Title: 17-Hydroxygeranyllinalool diterpene glycosides in aboveground shoots of Nicotiana tabacum cv. Samsun NN

Cultivated tobacco, Nicotiana tabacum cv. Samsun NN, was grown in a growth chamber until it had about ten fully expanded leaves. The aboveground biomass, without senescent or damaged leaves and the lower stem, was then harvested and frozen, with plants coming from two separate growth experiments. Polar extracts were screened by reversed-phase liquid chromatography–mass spectrometry in negative ionisation mode for 17-hydroxygeranyllinalool diterpene glycosides. These anti-herbivore defence compounds are largely confined to the genus Nicotiana and consist of a C20 diterpene backbone carrying hexose and deoxyhexose sugars, sometimes with malonyl groups.

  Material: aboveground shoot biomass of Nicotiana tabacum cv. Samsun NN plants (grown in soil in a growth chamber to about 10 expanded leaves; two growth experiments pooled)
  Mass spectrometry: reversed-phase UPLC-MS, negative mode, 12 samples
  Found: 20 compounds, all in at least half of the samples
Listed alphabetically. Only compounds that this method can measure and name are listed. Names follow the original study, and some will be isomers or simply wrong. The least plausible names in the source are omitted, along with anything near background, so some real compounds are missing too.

  Attenoside
  Lyciumoside I
  Lyciumoside IV
  Nicotianoside Ia or Nicotianoside Ib or Nicotianoside Ic
  Nicotianoside IIb
  Nicotianoside IIc
  Nicotianoside III
  Nicotianoside IV
  Nicotianoside IXc
  Nicotianoside V
  Nicotianoside VIa
  Nicotianoside VIb | detected in 6 of 12
  Nicotianoside VIc | detected in 6 of 12
  Nicotianoside VIIb | detected in 6 of 12
  Nicotianoside VIIIb | detected in 6 of 12
  Nicotianoside Xb or Nicotianoside Xc
  Nicotianoside Xd
  Nicotianoside XIb or Nicotianoside XIc
  Nicotianoside XIIa or Nicotianoside XIIb
  Nicotianoside XIIIa | detected in 6 of 12

The list is made up entirely of diterpene glycosides, including lyciumosides I and IV, attenoside and numerous nicotianosides. Several entries carry two or three candidate names because resolved isomers of hexose, deoxyhexose or malonate conjugates could not be assigned individually.